SM 38:3;O2

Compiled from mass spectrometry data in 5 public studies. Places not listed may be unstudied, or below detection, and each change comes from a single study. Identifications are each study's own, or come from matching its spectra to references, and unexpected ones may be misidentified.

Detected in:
• blood plasma (Homo sapiens); 3 studies
• blood serum (Mus musculus); 1 study
• blood serum (Rattus norvegicus); 1 study

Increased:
• human EDTA blood plasma from adults in HLA-identical sibling stem cell transplant pairs; transplant recipients at acute GVHD onset vs healthy sibling donors: 1.5-fold (n=26)